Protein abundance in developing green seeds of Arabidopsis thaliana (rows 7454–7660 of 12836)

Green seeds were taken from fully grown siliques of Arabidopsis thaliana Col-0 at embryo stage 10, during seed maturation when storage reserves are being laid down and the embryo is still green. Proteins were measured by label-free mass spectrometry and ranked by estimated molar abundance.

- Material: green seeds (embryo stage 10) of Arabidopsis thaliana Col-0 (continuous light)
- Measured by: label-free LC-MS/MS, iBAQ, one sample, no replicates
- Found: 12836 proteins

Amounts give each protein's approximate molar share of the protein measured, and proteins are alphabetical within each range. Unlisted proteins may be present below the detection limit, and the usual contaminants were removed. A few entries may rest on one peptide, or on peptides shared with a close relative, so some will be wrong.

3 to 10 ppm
AAK6 (Adenylate kinase isoenzyme 6 homolog) [Q9FJI1]; ABCG2 (ABC transporter G family member 2) [Q9ZUT0]; ADO1 (Adagio protein 1) [Q94BT6]; AGD4 (ADP-ribosylation factor GTPase-activating protein AGD4) [Q9SMX5]; APSR1 (Protein ALTERED PHOSPHATE STARVATION RESPONSE 1) [A0A178VBJ0]; APT2 (Adenine phosphoribosyltransferase 2) [Q42563]; APUM4 (Pumilio homolog 4) [Q9SS47]; APY7 (Probable apyrase 7) [F4JSH1]; ARAC1 (Rac-like GTP-binding protein ARAC1) [Q38902]; ASF1A (Probable histone chaperone ASF1A) [Q9C9M6]; ASMT (Acetylserotonin O-methyltransferase) [Q9T003]; At1g03710 (Uncharacterized protein) [AT1G03710]; At1g06200 (Peptidase S24/S26A/S26B/S26C family protein) [AT1G06200]; At1g06840 (Probable LRR receptor-like serine/threonine-protein kinase At1g06840) [C0LGD7]; At1g08700 (Presenilin-like protein At1g08700) [O64668]; At1g09290 (Uncharacterized protein At1g09290) [AT1G09290]; At1g15757 (Putative defensin-like protein 110) [Q2V4N0]; At1g16960 (DC-UbP/UBTD2 N-terminal domain-containing protein) [AT1G16960]; At1g17410 (Probable nucleoside diphosphate kinase 5) [Q6NLG3]; At1g18980 (Germin-like protein subfamily T member 2) [Q9LMC9]; At1g29800 (RING/FYVE/PHD-type zinc finger family protein) [AT1G29800]; AT1G30050; At1g30820 (CTP synthase) [AT1G30820]; At1g42440 (At1g42440/F7F22_7) [AT1G42440]; At1g48100 (Polygalacturonase At1g48100) [Q949Z1]; AT1G48550; At1g48660 (Auxin-responsive GH3 family protein) [AT1G48660]; At1g51030 (Uncharacterized protein) [AT1G51030]; At1g55880 (cysteine synthase) [AT1G55880]; AT1G61980.
At1g63810 (Nucleolar protein) [AT1G63810]; At1g64890 (Probable folate-biopterin transporter 7) [Q9XIQ7]; At1g65280 (DNAJ heat shock N-terminal domain-containing protein) [AT1G65280]; At1g73110 (Ribulose bisphosphate carboxylase/oxygenase activase, chloroplastic) [AT1G73110]; At1g73750 (Alpha/beta hydrolase family protein) [AT1G73750]; At1g78780 (Pathogenesis-related family protein) [AT1G78780]; At2g04230 (F-box/FBD/LRR-repeat protein At2g04230) [Q6NKX3]; At2g16250 (Probable LRR receptor-like serine/threonine-protein kinase At2g16250) [C0LGK4]; At2g21440 (Expressed protein) [AT2G21440]; At2g26470 (Uncharacterized protein At2g26470) [AT2G26470]; At2g38430 (DUF7903 domain-containing protein) [AT2G38430]; At2g43720 (FAM136A-like protein (DUF842)) [AT2G43720]; At2g47200 (Uncharacterized protein At2g47200) [AT2G47200]; At3g01060 (Lysine-tRNA ligase) [AT3G01060]; At3g01810 (Uncharacterized protein At3g01810) [AT3G01810]; At3g08960 (ARM repeat superfamily protein) [AT3G08960]; At3g09080 (Transducin/WD40 repeat-like superfamily protein) [AT3G09080]; At3g10840 (Alpha/beta-Hydrolases superfamily protein) [AT3G10840]; At3g16510 ((thale cress) hypothetical protein) [AT3G16510]; At3g17340 (ARM repeat superfamily protein) [AT3G17340]; At3g18640 (Zinc finger CCCH domain-containing protein 38) [Q9LIH5]; At3g19650 (At3g19650) [AT3G19650]; At3g19810 (Large ribosomal RNA subunit accumulation protein YCED homolog 1, chloroplastic) [Q9LT27]; At3g46450 (SEC14 cytosolic factor family protein / phosphoglyceride transfer family protein) [AT3G46450]; At3g48540 (dCMP deaminase) [AT3G48540]; At3g52050 (Uncharacterized protein At3g52050) [AT3G52050]; At3g56260 (Uncharacterized protein) [AT3G56260]; At3g56510 (RRM domain-containing protein) [AT3G56510]; AT3G62860; At4g01037 (Protein WHAT'S THIS FACTOR 1 homolog, chloroplastic) [A0MFS5].
At4g01090 (AT4G01090 protein) [AT4G01090]; At4g01883 (Coenzyme Q-binding protein COQ10 START domain-containing protein) [AT4G01883]; At4g12070 (Uncharacterized protein At4g12070/F16J13_140) [AT4G12070]; AT4G15820; At4g21010 (Transcription initiation factor IIE subunit beta) [AT4G21010]; At4g22740 (Glycine-rich protein) [AT4G22740]; At4g24805 ((thale cress) hypothetical protein) [AT4G24805]; At4g26310 (Elongation factor P (EF-P) family protein) [AT4G26310]; At4g26450 (Uncharacterized protein At4g26450) [P0CB21]; At4g31350 (Core-2/I-branching beta-1,6-N-acetylglucosaminyltransferase family protein) [AT4G31350]; At4g34920 (Phosphatidylinositol-specific phospholipase C X domain-containing protein) [AT4G34920]; At4g34950 (Uncharacterized protein) [AT4G34950]; At4g38760 (Uncharacterized protein AT4g38760) [AT4G38760]; At5g01230 (Putative tRNA (cytidine(32)/guanosine(34)-2'-O)-methyltransferase) [AT5G01230]; At5g04440 ((thale cress) hypothetical protein) [AT5G04440]; AT5G05060; At5g05950 ((thale cress) hypothetical protein) [AT5G05950]; At5g06430 (Uncharacterized protein At5g06430) [AT5G06430]; At5g07970 (Uncharacterized protein At5g07970) [AT5G07970]; At5g10810 (Enhancer of rudimentary homolog) [Q96319]; At5g10900 (Serine/threonine-protein phosphatase 7 inactive homolog) [Q9LEV0]; At5g13470 (Uncharacterized protein) [AT5G13470]; At5g18250 (Transmembrane protein) [AT5G18250]; At5g18760 (At5g18760) [AT5G18760]; At5g22200 (Late embryogenesis abundant (LEA) hydroxyproline-rich glycoprotein family) [AT5G22200]; At5g25630 (Pentatricopeptide repeat-containing protein At5g25630) [Q8GZ63]; At5g26740 (Organic solute transporter ostalpha protein (DUF300)) [AT5G26740]; At5g27970 (ARM repeat superfamily protein) [AT5G27970]; At5g28000 (Bet v I/Major latex protein domain-containing protein) [AT5G28000]; At5g37470 (DUF577 domain-containing protein) [AT5G37470].
At5g39090 (Uncharacterized protein) [AT5G39090]; At5g41800 (Probable GABA transporter 2) [Q8L4X4]; At5g42370 (PhoD-like phosphatase metallophosphatase domain-containing protein) [AT5G42370]; AT5G46190; AT5G46840; AT5G46870; At5g47790 (Protein phosphatase 1 regulatory inhibitor subunit PPP1R8 homolog) [Q9FIK2]; AT5G50070; At5g50170 (C2 and GRAM domain-containing protein At5g50170) [Q9FGS8]; At5g53090 (NAD(P)-binding Rossmann-fold superfamily protein) [AT5G53090]; At5g54530 (Transmembrane protein) [AT5G54530]; At5g58510 (Rab3 GTPase-activating protein catalytic subunit) [AT5G58510]; At5g61310 (Probable cytochrome c oxidase subunit 5C-3) [Q9FLK2]; At5g62130 (Post-GPI attachment to proteins factor 3) [AT5G62130]; At5g63000 (Complex I assembly factor TIMMDC1, mitochondrial) [AT5G63000]; At5g64830 (Programmed cell death protein 2 C-terminal domain-containing protein) [AT5G64830]; At5g65685 (starch synthase) [AT5G65685]; At5g65960 (Uncharacterized protein) [AT5G65960]; ATG18F (Autophagy-related protein 18f) [Q9FH32]; ATG8I (Autophagy-related protein 8i) [Q9LRP7]; BET11 (Bet1-like SNARE 1-1) [Q9M2J9]; CAF1-10 (Probable CCR4-associated factor 1 homolog 10) [Q9LEU4]; CAR10 (Protein C2-DOMAIN ABA-RELATED 10) [Q9ZVF1]; CAT4 (Cationic amino acid transporter 4, vacuolar) [Q8W4K3]; CAT5 (Cationic amino acid transporter 5) [O64759]; CAX3 (Vacuolar cation/proton exchanger 3) [Q93Z81]; CDR1 (Aspartic proteinase CDR1) [Q6XBF8]; CHR4 (Protein CHROMATIN REMODELING 4) [F4KBP5]; CKL8 (Casein kinase 1-like protein 8) [Q9LSX4]; CPK8 (Calcium-dependent protein kinase 8) [Q42438].
CPRD49 (GDSL esterase/lipase CPRD49) [Q9SRM5]; CPSF30 (30-kDa cleavage and polyadenylation specificity factor 30) [A9LNK9]; CRK38 (Cysteine-rich receptor-like protein kinase 38) [Q9XEC8]; CRK8 (CDPK-related kinase 8) [Q9FX86]; CYP82G1 (Dimethylnonatriene synthase) [Q9LSF8]; DCP5-L (Decapping 5-like protein) [Q9FH77]; DSP1 (Inositol diphosphatase DSP1) [Q9ZVN4]; ENY (Zinc finger protein ENHYDROUS) [Q9LVQ7]; EXL1 (Protein EXORDIUM-like 1) [Q9C6E4]; FBL4 (F-box/LRR-repeat protein 4) [Q9C5D2]; GATC (Glutamyl-tRNA(Gln) amidotransferase subunit C, chloroplastic/mitochondrial) [F4JV80]; GDPD2 (Glycerophosphodiester phosphodiesterase GDPD2) [Q9FLM1]; GEK1 (D-aminoacyl-tRNA deacylase) [Q9ZPQ3]; GPA1 (Guanine nucleotide-binding protein alpha-1 subunit) [P18064]; GRH1 (GRR1-like protein 1) [Q9ZR12]; GSTU7 (Glutathione S-transferase U7) [Q9ZW24]; GT11 (Probable xyloglucan galactosyltransferase GT11) [O81072]; GTE1 (Transcription factor GTE1) [Q84XV2]; HPGT2 (Hydroxyproline O-galactosyltransferase HPGT2) [Q94A05]; IAMT1 (Indole-3-acetate O-methyltransferase 1) [Q9FLN8]; ICR4 (Interactor of constitutive active ROPs 4) [Q9M9F9]; ICS1 (Isochorismate synthase 1, chloroplastic) [Q9S7H8]; ICU11 (2-oxoglutarate and iron-dependent oxygenase domain-containing protein ICU11) [Q3ED68]; KCR2 (Very-long-chain 3-oxoacyl-CoA reductase-like protein At1g24470) [Q9FYL6]; KNAT4 (Homeobox protein knotted-1-like 4) [P48001]; KTI12 (Protein KTI12 homolog) [Q9LMH0]; LAP3 (Leucine aminopeptidase 3, chloroplastic) [Q8RX72]; LBD18 (LOB domain-containing protein 18) [O22131]; LCBK1 (Sphingoid long-chain bases kinase 1) [Q9LRB0]; LD (Homeobox protein LUMINIDEPENDENS) [Q38796].
LHP1 (Chromo domain-containing protein LHP1) [Q946J8]; LIP2P2 (Octanoyltransferase LIP2p2, chloroplastic) [P0C7R2]; LPA1 (Protein LOW PSII ACCUMULATION 1, chloroplastic) [Q9SRY4]; LUL2 (Probable E3 ubiquitin-protein ligase LUL2) [Q9LFH6]; MNS4 (Alpha-mannosidase I MNS4) [Q9FG93]; MNS5 (Alpha-mannosidase I MNS5) [Q9SXC9]; MORC6 (Protein MICRORCHIDIA 6) [Q56Y74]; MSSP1 (Monosaccharide-sensing protein 1) [Q96290]; NAC002 (NAC domain-containing protein 2) [Q39013]; NDX (Nodulin homeobox) [F4JI44]; NIP2-1 (Aquaporin NIP2-1) [Q8W037]; NYC1 (Probable chlorophyll(ide) b reductase NYC1, chloroplastic) [Q93ZA0]; OR (Protein ORANGE, chloroplastic) [Q9FKF4]; ORRM6 (Organelle RRM domain-containing protein 6, chloroplastic) [Q9FX45]; PAO4 (Probable polyamine oxidase 4) [Q8H191]; PAT07 (Probable protein S-acyltransferase 7) [Q0WQK2]; PAT09 (Probable protein S-acyltransferase 9) [Q8VYS8]; PAT10 (Protein S-acyltransferase 10) [Q7XA86]; PHOX1 (Protein PHOX1) [F4IRM4]; PIP2-8 (Probable aquaporin PIP2-8) [Q9ZVX8]; PMI1 (Protein PLASTID MOVEMENT IMPAIRED 1) [Q9C8E6]; PNP2 (Polyribonucleotide nucleotidyltransferase 2, mitochondrial) [Q9S7G6]; PP2A3 (Serine/threonine-protein phosphatase PP2A-3 catalytic subunit) [Q07100]; PP2CA (Protein phosphatase 2C 37) [P49598]; PRMT3 (Probable protein arginine N-methyltransferase 3) [Q0WVD6]; RBL19 (Rhomboid-like protein 19) [Q8LF05]; RBL4 (RHOMBOID-like protein 4) [F4JBM4]; RFS1 (Probable galactinol--sucrose galactosyltransferase 1) [Q84VX0]; RGTB1 (Geranylgeranyl transferase type-2 subunit beta 1) [Q84J75]; RH39 (DEAD-box ATP-dependent RNA helicase 39) [Q56X76].
RIN4 (RPM1-interacting protein 4) [Q8GYN5]; ROPGAP7 (Rho GTPase-activating protein 7) [Q8RWQ4]; RPL10B (Large ribosomal subunit protein uL16y) [Q08770]; RUS1 (Protein root UVB sensitive 1, chloroplastic) [Q7X6P3]; RUS3 (Protein root UVB sensitive 3) [Q84JB8]; SAG113 (Probable protein phosphatase 2C 78) [Q9FIF5]; SDC (Serine decarboxylase) [Q9MA74]; SEC15A (Exocyst complex component SEC15A) [Q9LXX6]; SFH4 (Phosphatidylinositol/phosphatidylcholine transfer protein SFH4) [F4HP88]; sks10 [AT4G28090]; SMO1-2 (Methylsterol monooxygenase 1-2) [Q1EC69]; SQD2 (Sulfoquinovosyl transferase SQD2) [Q8S4F6]; STKL2 (Transcription factor STKL2) [O23077]; SYP52 (Syntaxin-52) [Q94KK7]; TATA (Sec-independent protein translocase protein TATA, chloroplastic) [Q9LKU2]; TBL32 (Protein trichome birefringence-like 32) [Q9SRL3]; TMKL1 (Putative kinase-like protein TMKL1) [P33543]; TRM10 [AT5G47680]; UBA1A (UBP1-associated proteins 1A) [Q9SHZ6]; UPL6 (E3 ubiquitin-protein ligase UPL6) [Q8RWB8]; WDL2 (Protein WVD2-like 2) [Q9ASW8]; XPB2 (General transcription and DNA repair factor IIH helicase/translocase subunit XPB2) [Q9FUG4]; XPD (General transcription and DNA repair factor IIH helicase subunit XPD) [Q8W4M7]; XRCC1 (DNA-repair protein XRCC1) [Q24JK4]; YAK1 (Dual specificity protein kinase YAK1 homolog) [Q8RWH3]; YIP4A (Protein YIP4a) [O64614]; ZFWD1 (Zinc finger CCCH domain-containing protein 48) [Q9FNZ2].